SM 34:1

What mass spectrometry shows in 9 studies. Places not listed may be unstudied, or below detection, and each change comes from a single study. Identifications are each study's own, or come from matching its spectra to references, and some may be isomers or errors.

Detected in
* blood plasma (Homo sapiens)  2 studies
* whole body (Anopheles coluzzii with Plasmodium falciparum)  1 study
* colorectal cancer organoids (Homo sapiens)  1 study
* blood serum (Homo sapiens)  1 study
* blood plasma (Mus musculus)  1 study
* CD8-positive T cells (Mus musculus)  1 study
* liver (Rattus norvegicus)  1 study

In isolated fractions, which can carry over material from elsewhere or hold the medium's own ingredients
* brain, synaptic junctions (Mus musculus)  1 study

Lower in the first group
* 48 h activation vs naive (0 h) [splenic CD8+ T cells from 8-week-old C57BL/6J mice, cultured in vitro]: 1.8× (n=3)